**PC O-36:4**

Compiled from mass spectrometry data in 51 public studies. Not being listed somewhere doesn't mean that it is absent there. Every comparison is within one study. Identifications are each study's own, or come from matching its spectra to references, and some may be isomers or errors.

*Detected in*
  blood serum (Homo sapiens): 6 studies
  blood plasma (Homo sapiens): 6 studies
  liver (Mus musculus): 3 studies
  heart (Mus musculus): 3 studies
  blood plasma (Macaca mulatta with Plasmodium knowlesi): 2 studies
  skin (Anas platyrhynchos): 1 study
  lung (Canis lupus familiaris): 1 study
  lung (Canis lupus familiaris with Toxocara canis): 1 study
  blood plasma (Gadus morhua): 1 study
  peripheral blood mononuclear cells (Homo sapiens): 1 study
  Huh7 cells (Homo sapiens): 1 study
  iPSC-derived brain organoids (Homo sapiens): 1 study
  heart left ventricle (Homo sapiens): 1 study
  colorectal tumor (Homo sapiens): 1 study
  neuroblastoma PDX-derived organoid cells (Homo sapiens): 1 study
  colorectal cancer organoids (Homo sapiens): 1 study
  HEK293 cells (Homo sapiens): 1 study
  esophageal squamous cell carcinoma cells (Homo sapiens): 1 study
  OVCAR-8 cells (Homo sapiens): 1 study
  786-O cells (Homo sapiens): 1 study
  corpus callosum (Homo sapiens): 1 study
  blood plasma (Macaca fascicularis with Plasmodium knowlesi): 1 study
  bone marrow plasma (Macaca fascicularis with Plasmodium knowlesi): 1 study
  blood plasma (Macaca mulatta with Plasmodium coatneyi): 1 study
  bone marrow plasma (Macaca mulatta with Plasmodium knowlesi): 1 study
  cecal contents (Mus musculus): 1 study
  gastrocnemius muscle (Mus musculus): 1 study
  spleen B cells (Mus musculus): 1 study
  C2C12 cells (Mus musculus): 1 study
  renal proximal tubule cells (Mus musculus): 1 study
  CD8-positive T cells (Mus musculus): 1 study
  liver (Mus musculus with Salmonella enterica): 1 study
  brown adipose tissue (Mus musculus): 1 study
  blood plasma (Mus musculus): 1 study
  skin (Mus musculus): 1 study
  cerebral cortex (Mus musculus): 1 study
  colon contents (Mus musculus): 1 study
  colon contents (Mus musculus with Trichinella spiralis): 1 study
  alveolar macrophages (Mus musculus): 1 study
  blood plasma (Rattus norvegicus): 1 study

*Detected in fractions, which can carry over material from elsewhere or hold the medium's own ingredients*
  blood plasma, very-low-density lipoproteins (Homo sapiens): 1 study
  bone marrow, blood plasma (Macaca mulatta with Plasmodium knowlesi): 1 study
  BV-2 cells, culture medium (Mus musculus): 1 study

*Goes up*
  mouse C2C12 cells; Scd1 knockout vs wild type, both differentiated for 96 h: 1.7x (n=3)
  mouse C2C12 cells; Scd1 knockout vs wild type, both differentiated with 10 µM oleic acid: 1.7x (n=3)